Title: Metabolites in mucus from jejunal Peyer's patches of Bactrian camels (HILIC positive mode)

Mucus from jejunal Peyer's patches of healthy Bactrian camels was collected with sterile swabs after the lumen was rinsed with saline. These lymphoid aggregates help initiate mucosal immune responses to luminal antigens. Extracts were analysed by untargeted HILIC LC-MS/MS in positive ion mode.

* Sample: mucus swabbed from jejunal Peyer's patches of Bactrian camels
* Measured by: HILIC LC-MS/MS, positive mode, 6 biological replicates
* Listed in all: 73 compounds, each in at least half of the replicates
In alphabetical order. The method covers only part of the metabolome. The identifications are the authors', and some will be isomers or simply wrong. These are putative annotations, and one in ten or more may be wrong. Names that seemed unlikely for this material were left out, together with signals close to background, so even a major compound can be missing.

* 1-Methylhistamine
* 1-Methylhypoxanthine
* 2-Methylbutyrylcarnitine
* 5'-Methylthioadenosine
* 5-Acetamidovaleric acid
* 5-Hydroxylysine
* 7-Methylguanine
* Adenosine
* ADMA
* ADP
* Ala-Gly
* Ala-Leu
* Ala-Pro
* AMP
* Arginine
* Aspartic acid
* Betaine
* CAR 14:0
* CAR 14:1
* CAR 16:1
* CAR 2:0
* CAR 4:0
* CAR 6:0
* CAR 8:0
* Carnitine
* Choline
* Citrulline
* Creatine
* Cystathionine
* Cystine
* Cytosine
* Deoxyadenosine
* Deoxycarnitine
* Deoxycytidine
* Deoxyinosine
* gamma-Glu-Leu
* Glucosamine
* Glycerophosphocholine
* Glycine
* GMP
* Histamine
* Histidine
* Leucine
* LPC 20:3
* LPC 22:5
* LPE 18:1
* LPE 20:4
* Lysine
* Methionine sulfoxide
* N-Acetylneuraminic acid
* N-Acetylputrescine
* N6-Acetyllysine
* Nicotinamide
* Ornithine
* PC 18:0_22:6
* Phenylalanine
* Phosphocholine
* Pro-Hyp
* Proline
* Pyroglutamic acid
* S-Adenosylmethionine
* Serine
* SM 18:1;O2/14:0
* SM 18:1;O2/16:0
* SM 18:1;O2/18:0
* Sphinganine
* Sphingosine
* Thiamine
* Thymine
* Trimethylamine N-oxide
* Tryptophan
* Uridine
* Xanthine

The list is dominated by amino acids, nucleosides, carnitine and short- and long-chain acylcarnitines, and choline-containing lipids including several sphingomyelins. Histamine and trimethylamine N-oxide are also detected.